Metabolites in resting fasted serum of untrained men (negative-mode LC-MS) (1 to 168 of 336)

Venous blood serum was taken from healthy untrained men at rest after a 10-hour overnight fast, with diet standardized the day before. Small molecules were profiled by untargeted reverse-phase UPLC-MS/MS in negative ion mode, which favours acids, sulfated conjugates and free fatty acids.

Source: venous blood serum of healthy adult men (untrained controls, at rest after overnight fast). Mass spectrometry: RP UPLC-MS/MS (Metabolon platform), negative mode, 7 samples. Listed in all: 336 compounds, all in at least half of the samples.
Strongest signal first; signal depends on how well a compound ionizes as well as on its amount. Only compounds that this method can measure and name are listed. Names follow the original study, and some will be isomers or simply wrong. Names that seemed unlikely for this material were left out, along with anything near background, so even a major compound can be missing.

Oleic acid or Vaccenic acid
Palmitic acid
Stearic acid
Linoleic acid
Palmitoleic acid
Lactic acid
Uric acid
Myristic acid
Arachidonic acid
p-Cresol sulfate
Sulfate (tentative)
FA 18:3
Ketoleucine
Citric acid
Dehydroepiandrosterone sulfate
1,5-Anhydroglucitol
Phenol sulfate
Glucose
Indoxyl sulfate
FA 20:1
3-Methyl-2-oxovaleric acid
Docosahexaenoic acid
Heptadecanoic acid
Androstenediol disulfate
MG 16:0
FA 20:2
Catechol sulfate
Hippuric acid
Lauric acid
Histidine
FA 17:1
FA 14:1
Pentadecanoic acid
FA 22:5
FA 20:3
FA 19:1
Androsterone sulfate
Pregnenediol disulfate (tentative)
Pyroglutamic acid
3-Methyl-2-oxobutanoic acid
Malic acid
Pseudouridine
Stearidonic acid
Uridine
FA 22:4
Aconitic acid
2-Hydroxy-3-methylbutyric acid
Deoxycholic acid
2-Hydroxypalmitic acid
Oxalic acid
Fibrinopeptide B (1-13) (tentative)
3-Methylhistidine
Pregnenediol sulfate (tentative)
4-Hydroxyphenyllactic acid
Arachidic acid
EPA
Phytanic acid
Capric acid
CMPF
FA 11:1
Ascorbic acid
Indolelactic acid
Glycodeoxycholic acid
Epiandrosterone sulfate
FA 22:1
Xanthine
Hypoxanthine
Inosine
FA 14:2 (tentative)
Sulfolithocholylglycine (tentative)
Pregnenetriol disulfate (tentative)
Androstenediol monosulfate
Pregnenetriol sulfate (tentative)
LPC 16:0 (tentative)
5alpha-Androstane-3beta,17beta-diol disulfate
Glycochenodeoxycholic acid
N1-Methyl-2-pyridone-5-carboxamide
FA 16:2
Phenylacetylglutamine
Octadecenedioic acid
Glycerol
Caprylic acid
FA 12:1 (tentative)
7alpha-Hydroxy-3-oxo-4-cholestenoic acid
Glycocholenic acid sulfate (tentative)
FA 12:1 — found in 6 of 7
2-O-Methylascorbic acid
FA 10:1 (tentative)
Indole-3-propionic acid
Pregnenolone sulfate
Deoxyuridine
Hydroxy-CMPF (tentative)
4-Vinylphenol sulfate
Fibrinopeptide A (2-15) (tentative)
3beta-Hydroxy-5-cholestenoic acid
Nonadecanoic acid
13-HODE or 9-HODE
Dihydrouridine
4-Pyridoxic acid
N-Acetylalanine
N-Acetylthreonine
Thymol sulfate
3-Hydroxyisovaleric acid
2-Hydroxystearic acid
Indole-3-acetic acid
Isovaleric acid
Fibrinopeptide A (3-16) (tentative)
4-Allylphenol sulfate
6-Hydroxyindole sulfate
Butyric acid or Isobutyric acid
2-Hydroxydecanoic acid
Taurolithocholic acid 3-sulfate
3-Hydroxymyristic acid
16alpha-Hydroxy-DHEA 3-sulfate
Fibrinopeptide A (5-16) (tentative)
Guaiacol sulfate
Eicosanedioic acid
Taurocholenate sulfate (tentative)
Theophylline
Androstanediol monosulfate
Docosanedioic acid
FA 22:3 (tentative)
Pyruvic acid
Paraxanthine
3-Hydroxy-2-ethylpropionic acid
2-Oxooctanoic acid
O-Sulfotyrosine
LPI 20:4 (tentative)
Benzoic acid
21-Hydroxypregnenolone disulfate
Guanosine
3-Hydroxydodecanoic acid
N-Formylmethionine
1,2,3-Benzenetriol sulfate
N5-Acetylornithine
5alpha-Pregnane-3beta,20alpha-diol disulfate
3-Hydroxyhippuric acid
4-Hydroxyphenylpyruvic acid
3-Hydroxydecanoic acid
FA 22:2
9-Hydroxystearic acid — found in 6 of 7
FA 22:3
16-Hydroxyhexadecanoic acid
Fibrinopeptide B (1-12) (tentative)
Taurodeoxycholic acid
Hydrocinnamic acid
Pantothenic acid
Bilirubin (tentative)
N-Acetylaspartic acid
Octadecadienedioic acid (tentative)
3beta,7alpha-Dihydroxy-5-cholestenoic acid
Glycocholic acid
Fibrinopeptide B (1-11) (tentative)
3-Hydroxypyridine sulfate
Octadecanedioic acid
Isoursodeoxycholic acid
FA 10:1
1-Methyl-5-imidazolelactic acid
Androsterone glucuronide
Glycodeoxycholic acid 3-sulfate
Perfluorooctanesulfonic acid
3-Hydroxyoctanoic acid
Phenyllactic acid
2-Hydroxyisocaproic acid
Taurochenodeoxycholic acid
Pristanic acid — found in 6 of 7
3-Hydroxyhexanoic acid
Glycoursodeoxycholic acid

Free fatty acids lead the list, chiefly oleic or vaccenic, palmitic, stearic and linoleic acid, as expected for fasted serum read in negative mode. Lactate, urate, citrate and glucose are prominent. So are gut-microbial conjugates such as p-cresol sulfate, phenol sulfate and indoxyl sulfate, and the adrenal steroid DHEA sulfate.